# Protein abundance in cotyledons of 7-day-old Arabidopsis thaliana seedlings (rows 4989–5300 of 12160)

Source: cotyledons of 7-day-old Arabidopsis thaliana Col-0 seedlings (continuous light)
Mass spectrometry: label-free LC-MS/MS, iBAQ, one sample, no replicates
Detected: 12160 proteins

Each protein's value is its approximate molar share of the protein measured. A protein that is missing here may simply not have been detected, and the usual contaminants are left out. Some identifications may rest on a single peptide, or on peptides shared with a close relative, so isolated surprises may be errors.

| Gene name | Description | Abundance (ppm) |
| --- | --- | --- |
| VPS39 | Vacuolar sorting protein 39 | 7.8 |
| PAM71 | Protein PAM71, chloroplastic | 7.7 |
| DYW7 | Pentatricopeptide repeat-containing protein At1g19720 | 7.7 |
| CPLS1 | ATP-dependent Clp protease adapter protein CLPS1, chloroplastic | 7.7 |
| PME25 | Probable pectinesterase/pectinesterase inhibitor 25 | 7.7 |
| At2g41120 | DUF309 domain-containing protein | 7.7 |
| DEK2 | DEK domain-containing chromatin-associated protein 2 | 7.7 |
| AT5G59840 |  | 7.7 |
| STR15 | Rhodanese-like domain-containing protein 15, chloroplastic | 7.7 |
| At5g57950 | PDZ domain-containing protein | 7.7 |
| HHT1 | Omega-hydroxypalmitate O-feruloyl transferase | 7.7 |
| ADA2A | Transcriptional adapter ADA2a | 7.7 |
| At5g13720 | Uncharacterized protein At5g13720 | 7.7 |
| At2g41600 | Mitochondrial glycoprotein family protein | 7.7 |
| At1g80630 | (thale cress) hypothetical protein | 7.7 |
| ADT1 | Arogenate dehydratase/prephenate dehydratase 1, chloroplastic | 7.7 |
| AT5G16550 |  | 7.7 |
| At3g28040 | Probably inactive leucine-rich repeat receptor-like protein kinase At3g28040 | 7.7 |
| At3g18580 | (thale cress) hypothetical protein | 7.7 |
| At1g36050 | Uncharacterized protein At1g36050 | 7.7 |
| UGT85A5 | UDP-glycosyltransferase 85A5 | 7.7 |
| SEOA | Protein SIEVE ELEMENT OCCLUSION A | 7.7 |
| STA1 | Protein STABILIZED1 | 7.6 |
| At2g19870 | rRNA methyltransferase 1, mitochondrial | 7.6 |
| At2g01070 | Lung seven transmembrane receptor family protein | 7.6 |
| RRP41L | Exosome complex component RRP41-like | 7.6 |
| SEH1 | Protein SEH1 | 7.6 |
| At4g22360 | SWIB complex BAF60b domain-containing protein | 7.6 |
| At1g31850 | Probable methyltransferase PMT20 | 7.6 |
| At1g35220 | FAM91 carboxy-terminus protein | 7.6 |
| At4g29530 | Thiamine phosphate phosphatase-like protein | 7.6 |
| At5g09390 | OCRE domain-containing protein | 7.6 |
| At2g27260 | (thale cress) hypothetical protein | 7.6 |
| SRP14 | Signal recognition particle 14 kDa protein | 7.6 |
| PAT13 | Probable protein S-acyltransferase 13 | 7.6 |
| RPL7A | Large ribosomal subunit protein uL30z | 7.6 |
| At4g01650 | Polyketide cyclase / dehydrase and lipid transport protein | 7.6 |
| ENODL13 | Early nodulin-like protein 13 | 7.6 |
| TOL6 | TOM1-like protein 6 | 7.6 |
| ILL2 | IAA-amino acid hydrolase ILR1-like 2 | 7.6 |
| QSOX2 | Sulfhydryl oxidase 2 | 7.6 |
| REM19 | B3 domain-containing protein REM19 | 7.6 |
| At1g19430 | Probable methyltransferase PMT28 | 7.6 |
| At3g26580 | (thale cress) hypothetical protein | 7.6 |
| At1g16210 | Coiled-coil domain-containing protein | 7.6 |
| At5g52410 | Oxidoreductase/transition metal ion-binding protein | 7.6 |
| At1g27290 | AT1G27290 protein | 7.6 |
| NTH2 | Endonuclease III homolog 2, chloroplastic | 7.6 |
| At3g51000 | soluble epoxide hydrolase | 7.5 |
| ALIS3 | ALA-interacting subunit 3 | 7.5 |
| BGLU31 | Beta-glucosidase 31 | 7.5 |
| At1g26160 | 5'-deoxynucleotidase | 7.5 |
| At1g09390 | GDSL esterase/lipase At1g09390 | 7.5 |
| RPN8B | 26S proteasome non-ATPase regulatory subunit 7 homolog B | 7.5 |
| AT2G45730 |  | 7.5 |
| RGLG4 | E3 ubiquitin-protein ligase RGLG4 | 7.5 |
| At4g24810 | Uncharacterized protein At4g24810 | 7.5 |
| At1g19960 | T20H2.25 protein | 7.5 |
| AGD14 | Probable ADP-ribosylation factor GTPase-activating protein AGD14 | 7.5 |
| CKS1 | Cyclin-dependent kinases regulatory subunit 1 | 7.5 |
| At5g65960 | Uncharacterized protein | 7.5 |
| GRH1 | GRR1-like protein 1 | 7.5 |
| ABC1K7 | Protein ACTIVITY OF BC1 COMPLEX KINASE 7, chloroplastic | 7.5 |
| LIP1P | Lipoyl synthase, chloroplastic | 7.5 |
| At3g48380 | Probable Ufm1-specific protease | 7.5 |
| NUDT16 | Nudix hydrolase 16, mitochondrial | 7.5 |
| RDM16 | Protein RDM16 | 7.5 |
| PBC2 | Proteasome subunit beta type-3-B | 7.5 |
| OMA1 | Mitochondrial metalloendopeptidase OMA1 | 7.5 |
| APC1 | Calcium-dependent mitochondrial ATP-magnesium/phosphate carrier protein 1 | 7.5 |
| LTPG14 | Non-specific lipid transfer protein GPI-anchored 14 | 7.5 |
| At1g66250 | Glucan endo-1,3-beta-glucosidase 2 | 7.5 |
| ADF4 | Actin-depolymerizing factor 4 | 7.5 |
| TED7 | Protein TRACHEARY ELEMENT DIFFERENTIATION-RELATED 7 | 7.5 |
| HEN2 | DExH-box ATP-dependent RNA helicase DExH10 | 7.5 |
| B''ALPHA | Serine/threonine protein phosphatase 2A regulatory subunit B''alpha | 7.5 |
| SAC8 | Phosphoinositide phosphatase SAC8 | 7.5 |
| At4g15640 | Adenylyl cyclase | 7.4 |
| At5g56730 | Zinc protease PQQL-like | 7.4 |
| RABA5A | Ras-related protein RABA5a | 7.4 |
| At1g28570 | GDSL esterase/lipase At1g28570 | 7.4 |
| At1g48570 | RanBP2-type domain-containing protein | 7.4 |
| At5g62660 | Putative F-box protein At5g62660 | 7.4 |
| EIF3B-2 |  | 7.4 |
| PUX3 | Plant UBX domain-containing protein 3 | 7.4 |
| COAE | Dephospho-CoA kinase | 7.4 |
| RLP54 | Receptor-like protein 54 | 7.4 |
| At4g13220 | AT4G13220 protein | 7.4 |
| At5g24940 | Probable protein phosphatase 2C 71 | 7.4 |
| TMN6 | Transmembrane 9 superfamily member 6 | 7.4 |
| AT5G08450 |  | 7.4 |
| At2g38840 | Putative guanylate binding protein | 7.4 |
| At1g20970 | Calponin-like domain protein | 7.4 |
| At5g57345 | Uncharacterized protein At5g57345 | 7.4 |
| At4g27120 | DDRGK domain-containing protein 1 | 7.4 |
| STR7 | Rhodanese-like domain-containing protein 7 | 7.4 |
| PEL1 | Protein PELOTA 1 | 7.4 |
| At1g17200 | CASP-like protein 2A1 | 7.4 |
| At4g27020 | AT4g27020/F10M23_360 | 7.4 |
| VAMP726 | Putative vesicle-associated membrane protein 726 | 7.4 |
| FPGS3 | Folylpolyglutamate synthase | 7.4 |
| UKL3 | Uridine kinase-like protein 3 | 7.4 |
| ACR3 | ACT domain-containing protein ACR3 | 7.4 |
| At3g05520 | F-actin-capping protein subunit alpha | 7.4 |
| FLA4 | Fasciclin-like arabinogalactan protein 4 | 7.4 |
| AN | C-terminal binding protein AN | 7.4 |
| VPS45 | Vacuolar protein sorting-associated protein 45 homolog | 7.4 |
| GEM | GLABRA2 expression modulator | 7.4 |
| At5g11890 | EMB3135 | 7.4 |
| SWEET12 | Bidirectional sugar transporter SWEET12 | 7.3 |
| UGT76C1 | UDP-glycosyltransferase 76C1 | 7.3 |
| ARF2 | Auxin response factor 2 | 7.3 |
| KO | Ent-kaurene oxidase, chloroplastic | 7.3 |
| At3g13160 | Small ribosomal subunit protein mS79 (rPPR3b) | 7.3 |
| AtMYB70 |  | 7.3 |
| At3g21400 | Dynein beta chain, ciliary protein | 7.3 |
| CAF1-7 | Probable CCR4-associated factor 1 homolog 7 | 7.3 |
| NET1D | Protein NETWORKED 1D | 7.3 |
| FAD-OXR | Berberine bridge enzyme-like 22 | 7.3 |
| At5g56850 | Uncharacterized protein | 7.3 |
| TOR | Serine/threonine-protein kinase TOR | 7.3 |
| CPSF100 | Cleavage and polyadenylation specificity factor subunit 2 | 7.3 |
| MNS1 | Mannosyl-oligosaccharide 1,2-alpha-mannosidase MNS1 | 7.3 |
| AT5G64670 |  | 7.3 |
| AIR9 | 187-kDa microtubule-associated protein AIR9 | 7.3 |
| At5g04060 | Probable methyltransferase PMT7 | 7.3 |
| At5g43440 | 1-aminocyclopropane-1-carboxylate oxidase homolog 9 | 7.3 |
| COG1 | Conserved oligomeric Golgi complex subunit 1 | 7.3 |
| At4g21770 | RNA pseudouridine synthase 6, chloroplastic | 7.3 |
| CPN60A2 | Chaperonin 60 subunit alpha 2, chloroplastic | 7.3 |
| VPS52 | Vacuolar protein sorting-associated protein 52 A | 7.3 |
| At1g28540 | (thale cress) hypothetical protein | 7.3 |
| PCMP-H38 | Pentatricopeptide repeat-containing protein At5g48910 | 7.3 |
| BSK3 | Serine/threonine-protein kinase BSK3 | 7.3 |
| XCT | Protein XAP5 CIRCADIAN TIMEKEEPER | 7.3 |
| PVA21 | Vesicle-associated protein 2-1 | 7.3 |
| At5g49110 | Fanconi anemia group I-like protein | 7.3 |
| IQM3 | IQ domain-containing protein IQM3 | 7.3 |
| At4g11060 | Single-stranded DNA-binding protein, mitochondrial | 7.3 |
| At1g47840 | Hexokinase-like 1 protein | 7.3 |
| AT5G50310 |  | 7.3 |
| ARD2 | Acireductone dioxygenase 2 | 7.3 |
| At1g76070 | Uncharacterized protein At1g76070 | 7.3 |
| At4g13710 | Probable pectate lyase 15 | 7.3 |
| At4g08320 | TPR8 | 7.3 |
| ACBP1 | Acyl-CoA-binding domain-containing protein 1 | 7.2 |
| KTI12 | Protein KTI12 homolog | 7.2 |
| At3g24180 | Non-lysosomal glucosylceramidase | 7.2 |
| At1g48200 | At1g48200 | 7.2 |
| At4g32900 | peptidyl-tRNA hydrolase | 7.2 |
| CFM3B | CRM-domain containing factor CFM3B, chloroplastic | 7.2 |
| RABF2A | Ras-related protein RABF2a | 7.2 |
| CRS2B | Chloroplastic group IIB intron splicing facilitator CRS2-B, chloroplastic | 7.2 |
| THO3 | THO complex subunit 3 | 7.2 |
| AP3BA | AP3-complex subunit beta-A | 7.2 |
| FAD2 | Delta(12)-fatty-acid desaturase | 7.2 |
| emb1129 |  | 7.2 |
| TON2 | Probable serine/threonine-protein phosphatase 2A regulatory subunit B'' subunit TON2 | 7.2 |
| At3g07660 | Flocculation protein (DUF1296) | 7.2 |
| At3g24570 | Peroxisomal membrane 22 kDa (Mpv17/PMP22) family protein | 7.2 |
| UBC1 | Ubiquitin-conjugating enzyme E2 1 | 7.2 |
| At1g15540 | 2-oxoglutarate-dependent dioxygenase-like protein | 7.2 |
| NUDT15 | Nudix hydrolase 15, mitochondrial | 7.2 |
| At2g34740 | Probable protein phosphatase 2C 28 | 7.2 |
| SAC6 | Phosphoinositide phosphatase SAC6 | 7.2 |
| AT4G15020 |  | 7.1 |
| THO6 | THO complex subunit 6 | 7.1 |
| At3g15710 | signal peptidase I | 7.1 |
| RBCX2 | Chaperonin-like RbcX protein 2, chloroplastic | 7.1 |
| LYM3 | LysM domain-containing GPI-anchored protein 3 | 7.1 |
| At5g22020 | At5g22020 | 7.1 |
| TBL25 | Protein trichome birefringence-like 25 | 7.1 |
| LARP1A | La-related protein 1A | 7.1 |
| CBL3 | Calcineurin B-like protein 3 | 7.1 |
| GLR2.2 | Glutamate receptor 2.2 | 7.1 |
| CIP7 | COP1-interacting protein 7 | 7.1 |
| RSZ22A | Serine/arginine-rich splicing factor RSZ22A | 7.1 |
| WHY2 | Single-stranded DNA-binding protein WHY2, mitochondrial | 7.1 |
| At5g27290 | Stress regulated protein | 7.1 |
| QUA2 | Probable pectin methyltransferase QUA2 | 7.1 |
| At1g22960 | Pentatricopeptide repeat-containing protein At1g22960, mitochondrial | 7.1 |
| PXG4 | Probable peroxygenase 4 | 7.1 |
| PUB4 | U-box domain-containing protein 4 | 7.1 |
| PNP2 | Polyribonucleotide nucleotidyltransferase 2, mitochondrial | 7.1 |
| RPS4D | Small ribosomal subunit protein eS4x | 7.1 |
| At1g20370 | F14O10.3 protein | 7.1 |
| IPK | Isopentenyl phosphate kinase | 7.1 |
| CHMP1B | ESCRT-related protein CHMP1B | 7.1 |
| PFK2 | ATP-dependent 6-phosphofructokinase 2 | 7.1 |
| MSSP2 | Monosaccharide-sensing protein 2 | 7.1 |
| At2g32600 | At2g32600/T26B15.16 | 7.1 |
| At1g55840 | At1g55840/F14J16_2 | 7.1 |
| At3g28220 | AT3g28220/T19D11_3 | 7.1 |
| PLMT | Phosphatidyl-N-methylethanolamine N-methyltransferase | 7.1 |
| ARAD1 | Probable arabinosyltransferase ARAD1 | 7.1 |
| HINT4 | Bifunctional adenosine 5'-phosphosulfate phosphorylase/adenylylsulfatase HINT4 | 7 |
| At3g24530 | AAA-type ATPase family protein / ankyrin repeat family protein | 7 |
| NAGLU | Alpha-N-acetylglucosaminidase | 7 |
| RH40 | DEAD-box ATP-dependent RNA helicase 40 | 7 |
| AT5G17440 |  | 7 |
| At5g22480 | Zinc finger ZPR1-type domain-containing protein | 7 |
| At1g36280 | Adenylosuccinate lyase | 7 |
| EMB1796 | Pentatricopeptide repeat-containing protein At3g49240, mitochondrial | 7 |
| NRPB11 | DNA-directed RNA polymerases II, IV and V subunit 11 | 7 |
| AT1G65540 |  | 7 |
| DER2.1 | Derlin-2.1 | 7 |
| SCPL7 | Serine carboxypeptidase-like 7 | 7 |
| At2g20560 | J domain-containing protein | 7 |
| SEI1 | Seipin-1 | 7 |
| UPL3 | E3 ubiquitin-protein ligase UPL3 | 7 |
| MCU2 | Calcium uniporter protein 2, mitochondrial | 7 |
| PANK1 | Pantothenate kinase 1 | 7 |
| RBL2 | RHOMBOID-like protein 2 | 7 |
| INVA | Alkaline/neutral invertase A, mitochondrial | 7 |
| SINE1 | Protein SINE1 | 7 |
| At1g33680 | KH domain-containing protein | 7 |
| PFD6 | Prefoldin subunit 6 | 7 |
| At3g52570 | AT3g52570/F22O6_50 | 7 |
| At2g45330 | 2'-phosphotransferase | 7 |
| STR18 | Thiosulfate sulfurtransferase 18 | 7 |
| SBT5.6 | Subtilisin-like protease SBT5.6 | 7 |
| SYNC3 | Asparagine--tRNA ligase, cytoplasmic 3 | 7 |
| LCB2a | Long chain base biosynthesis protein 2a | 7 |
| RPS10 | Small ribosomal subunit protein uS10m | 7 |
| At1g67785 | Uncharacterized protein At1g67785 | 7 |
| NADK3 | NADH kinase | 7 |
| SPT16 | FACT complex subunit SPT16 | 6.9 |
| At1g21660 | AT1G21660 protein | 6.9 |
| At4g32100 | (thale cress) hypothetical protein | 6.9 |
| PER63 | Peroxidase 63 | 6.9 |
| BZIP16 | bZIP transcription factor 16 | 6.9 |
| ECH | Golgi apparatus membrane protein-like protein ECHIDNA | 6.9 |
| CYP71B20 | Cytochrome P450 71B20 | 6.9 |
| LUL4 | Probable E3 ubiquitin-protein ligase LUL4 | 6.9 |
| NOP2A | 25S rRNA (cytosine-C(5))-methyltransferase NOP2A | 6.9 |
| RPP13L4 | Disease resistance RPP13-like protein 4 | 6.9 |
| At2g29310 | Tropinone reductase homolog At2g29310 | 6.9 |
| NPF6.3 | Protein NRT1/ PTR FAMILY 6.3 | 6.9 |
| B3GALT12 | Probable beta-1,3-galactosyltransferase 12 | 6.9 |
| ATO | Splicing factor SF3a60 homolog | 6.9 |
| MYB32 | Transcription factor MYB32 | 6.9 |
| URT1 | UTP:RNA uridylyltransferase 1 | 6.9 |
| S-RBP11 | Small RNA-binding protein 11, chloroplastic | 6.9 |
| RS2Z32 | Serine/arginine-rich splicing factor RS2Z32 | 6.9 |
| CID4 | Polyadenylate-binding protein-interacting protein 4 | 6.9 |
| PGL2 | Probable 6-phosphogluconolactonase 2 | 6.9 |
| STR8 | Rhodanese-like domain-containing protein 8, chloroplastic | 6.9 |
| HSL1 | Receptor-like protein kinase HSL1 | 6.9 |
| AT5G05060 |  | 6.9 |
| AAPT1 | Choline/ethanolaminephosphotransferase 1 | 6.9 |
| AT5G63060 |  | 6.9 |
| At4g31080 | Lunapark zinc ribbon domain-containing protein | 6.9 |
| CSU1 | E3 ubiquitin-protein ligase CSU1 | 6.9 |
| rsgA | Small ribosomal subunit biogenesis GTPase RsgA 1, mitochondrial | 6.9 |
| At1g16445 | tRNA (mnm(5)s(2)U34)-methyltransferase, chloroplastic | 6.9 |
| MPK12 | Mitogen-activated protein kinase 12 | 6.9 |
| HDA6 | Histone deacetylase 6 | 6.9 |
| COG6 | Conserved oligomeric Golgi complex subunit 6 | 6.9 |
| KIN5D | Kinesin-like protein KIN-5D | 6.9 |
| FSD3 | Superoxide dismutase [Fe] 3, chloroplastic | 6.9 |
| At2g31060 | Putative GTP-binding protein | 6.9 |
| CYP21-2 | Peptidyl-prolyl cis-trans isomerase CYP21-2 | 6.9 |
| At3g22210 | At3g22210 | 6.9 |
| At4g26160 | Thioredoxin-like 2-1, chloroplastic | 6.8 |
| PRDA1 | Protein PEP-RELATED DEVELOPMENT ARRESTED 1, chloroplastic | 6.8 |
| At2g02160 | Zinc finger CCCH domain-containing protein 17 | 6.8 |
| At2g32850 | non-specific serine/threonine protein kinase | 6.8 |
| At4g30845 | (thale cress) hypothetical protein | 6.8 |
| ICL | Isocitrate lyase | 6.8 |
| TPR2 | Topless-related protein 2 | 6.8 |
| LACS3 | Long chain acyl-CoA synthetase 3 | 6.8 |
| SPK1 | Guanine nucleotide exchange factor SPIKE 1 | 6.8 |
| MTP1 | Metal tolerance protein 1 | 6.8 |
| At3g08840 | D-alanine-D-alanine ligase family | 6.8 |
| AOX1B | Ubiquinol oxidase 1b, mitochondrial | 6.8 |
| At5g67130 | PI-PLC X domain-containing protein At5g67130 | 6.8 |
| RRP4 | Exosome complex component RRP4 homolog | 6.8 |
| At5g14170 | SWI/SNF complex component SNF12 homolog | 6.8 |
| At3g14780 | Callose synthase | 6.8 |
| At3g02650 | Small ribosomal subunit protein mS80 (rPPR6) | 6.8 |
| MSBP2 | Membrane steroid-binding protein 2 | 6.8 |
| KAPP | Protein phosphatase 2C 70 | 6.8 |
| At2g26920 | (thale cress) hypothetical protein | 6.8 |
| At1g59600 | ZCW7 | 6.8 |
| CBP60B | Calmodulin-binding protein 60 B | 6.8 |
| At4g16045 | TRAF-like superfamily protein | 6.8 |
| PYL4 | Abscisic acid receptor PYL4 | 6.8 |
| SAL3 | Probable 3'(2'),5'-bisphosphate nucleotidase 3 | 6.8 |
| At1g18700 | DNAJ heat shock N-terminal domain-containing protein | 6.8 |
| KCS11 | 3-ketoacyl-CoA synthase 11 | 6.8 |
| MPK7 | Mitogen-activated protein kinase 7 | 6.8 |
| At3g58600 | Adaptin ear-binding coat-associated protein 1 NECAP-1 | 6.8 |
| ELM1 | Mitochondrial fission protein ELM1 | 6.8 |
| COPT1 | Copper transporter 1 | 6.7 |
| At5g03660 | Uncharacterized protein | 6.7 |
| TIM10 | Mitochondrial import inner membrane translocase subunit TIM10 | 6.7 |
| FAO3 | Long-chain-alcohol oxidase FAO3 | 6.7 |
| CKA3 | Casein kinase II subunit alpha-3 | 6.7 |
| SDH2-2 | Succinate dehydrogenase [ubiquinone] iron-sulfur subunit 2, mitochondrial | 6.7 |
| At3g27050 | AT3g27050/MOJ10_14 | 6.7 |
| At5g48970 | Mitochondrial thiamine diphosphate carrier 2 | 6.7 |
| At5g06360 | Ribosome biogenesis protein NSA2 homolog | 6.7 |
| PHF1 | SEC12-like protein 1 | 6.7 |
| At1g19240 | T29M8.11 | 6.7 |
| RPL10AC | Large ribosomal subunit protein uL1x | 6.7 |
| At3g15180 | ARM repeat superfamily protein | 6.7 |
| GAMMACAL2 | Gamma carbonic anhydrase-like 2, mitochondrial | 6.7 |
| PDIL5-3 | Protein disulfide-isomerase 5-3 | 6.7 |
| At5g40080 | Uncharacterized protein | 6.7 |
| At3g55020 | Ypt/Rab-GAP domain of gyp1p superfamily protein | 6.7 |
| URE | Urease | 6.7 |
| RH24 | DEAD-box ATP-dependent RNA helicase 24 | 6.7 |